Polar metabolites in feces of male C57BL/6J mice on a standard chow diet (HILIC, positive ion mode)

Feces were collected from male C57BL/6J mice kept on normal chow and plain tap water for eight weeks, snap-frozen, and extracted with cold methanol, acetonitrile and water. Hydrophilic interaction chromatography with positive-mode mass spectrometry was used, which suits amines, amino acids, nucleosides, choline lipids and vitamins. These animals serve as the control group in a study of how a high-salt diet changes the gut microbiota and the inflammatory response.

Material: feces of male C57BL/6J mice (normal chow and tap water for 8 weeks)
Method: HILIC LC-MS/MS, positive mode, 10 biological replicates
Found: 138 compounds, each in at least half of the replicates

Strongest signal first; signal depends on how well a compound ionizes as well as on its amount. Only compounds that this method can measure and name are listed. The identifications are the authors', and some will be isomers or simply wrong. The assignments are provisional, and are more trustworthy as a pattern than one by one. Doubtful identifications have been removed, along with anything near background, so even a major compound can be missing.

Thiamine
Deoxyadenosine
LPC 16:0
Linoleoyl ethanolamide
LPC 18:0
LPE 16:0
3-Carboxypropyl trimethylammonium
Arginine
alpha-Tocopherol acetate
Lumichrome
LPC 18:1
Phytosphingosine
Pantothenic acid
Glycitein
5-Aminopentanoic acid
Cer 18:1;O2/16:0
Phenylalanine
2'-Deoxyinosine
Urocanic acid
Daidzein
Nicotinic acid
Citrulline
Betaine
Thymidine
Glutamic acid
Leu-Val
Leucine
Linoleic acid
Norharmane
Creatinine
Adenosine
Taurine
Xanthine
Ile-Ile
Hypoxanthine
Methionine
CAR 16:0
Histidine
MG 18:0
Ile-Pro
Pro-Arg
CAR 18:0
N-Acetylneuraminic acid
Creatine
4-Guanidinobutanoic acid
ADMA
Harman
Pipecolic acid
N-Acetylputrescine
N-Acetylcadaverine
Arg-Ile
Oxindole
Maltotriose
Phe-Pro
Carnitine
N-Acetylhistidine
Ile-Glu
N2-Acetyllysine
Deoxyuridine
LPE 18:0
Apigenin
Cellobiose
N6,N6,N6-Trimethyllysine
Lys-Pro
Lys-Val
N6-Methyladenine
Lys-Leu
His-Pro
Methionine sulfoxide
Alanine
Phe-Ile
Deoxyguanosine
Threonine
N6-Acetyllysine
3-Methylhistidine
1-Methylnicotinamide
Pyridoxine
Cytidine
Sphinganine
5'-Methylthioadenosine
Nicotinamide
5-Methylcytosine
N2-Acetylornithine
Ala-Lys
gamma-Glu-Phe
1-Methylhistamine
His-Ile
His-Ala
Histamine
Pro-Val
Val-Arg
Lactose
Phe-Phe
Gly-Ile
Cytosine
Ile-Leu
Glycolithocholic acid
N-Acetyllactosamine
Val-Glu
Leu-Tyr
Lys-Thr
Val-Lys
N6-Methyladenosine
His-Thr
Leu-Ser
Val-Pro
Ile-Ala
Val-Ile
Ala-Phe
Apigenin 7-glucoside
gamma-Glu-Val
Stachyose
5-Hydroxyindoleacetic acid
Indole-3-acetic acid
Ile-Trp
Ile-Asp
Tryptamine
Maltopentaose
Val-Phe
Anserine
Ala-Ser
Biliverdin
Phe-Thr
Glu-Ala
2-Aminobutyric acid
Arg-Glu
GABA
Thr-Leu
2-Methylbutyrylcarnitine
Glutamine
Phe-Met
epsilon-(gamma-Glutamyl)lysine
Riboflavin
Ile-Gly
Glycerophosphocholine
Dimethylglycine
Sphingosine
4-Acetamidobutanoic acid

Many of the most intense compounds come from the chow, including thiamine, the feed-supplement form alpha-tocopherol acetate, and the soy isoflavones daidzein and glycitein. Numerous dipeptides and free amino acids reflect protein digestion in the gut, and lysophospholipids such as LPC 16:0 and LPC 18:0 are prominent. Signal in an untargeted survey also depends on ionization efficiency, so ranks are not direct amounts.